Title: TG 17:1_34:1

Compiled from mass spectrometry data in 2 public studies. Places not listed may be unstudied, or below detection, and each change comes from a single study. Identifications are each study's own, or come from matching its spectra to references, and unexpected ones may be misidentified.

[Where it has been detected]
* blood serum (Homo sapiens)	1 study
* blood plasma (Homo sapiens)	1 study

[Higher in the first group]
* 6 months after COVID-19 hospitalization vs healthy controls — EDTA blood plasma of adults — 1.6× (n=28)